== Pyroglutamylglutamine ==

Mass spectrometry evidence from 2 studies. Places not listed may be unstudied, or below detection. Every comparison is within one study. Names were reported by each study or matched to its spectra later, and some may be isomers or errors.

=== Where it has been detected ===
venom (Agkistrodon piscivorus) | 1 study
venom (Bothrops moojeni) | 1 study
venom (Cerastes cerastes) | 1 study
venom (Crotalus durissus) | 1 study
venom (Crotalus viridis) | 1 study
blood plasma (Homo sapiens) | 1 study
venom (Ovophis okinavensis) | 1 study
venom (Protobothrops elegans) | 1 study
venom (Protobothrops flavoviridis) | 1 study